# N-Acetyldopamine

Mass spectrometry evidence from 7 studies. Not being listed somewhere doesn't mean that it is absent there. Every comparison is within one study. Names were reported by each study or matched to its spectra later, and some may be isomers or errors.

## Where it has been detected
salivary gland (Aedes aegypti)  1 study
abdomen (Apis mellifera)  1 study
brain (Bombus terrestris)  1 study
hemolymph (Bombus terrestris)  1 study
whole organism (Bombyx mori)  1 study
forewing (Lycorma delicatula)  1 study
feces (Rhinolophus ferrumequinum)  1 study
pupa (Telenomus remus)  1 study
hindgut (microbial community with Bombus terrestris)  1 study

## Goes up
pupae of the egg parasitoid Telenomus remus dissected from Spodoptera frugiperda host eggs | 2 °C vs 26 °C for 4 h | 3.4x (n=6)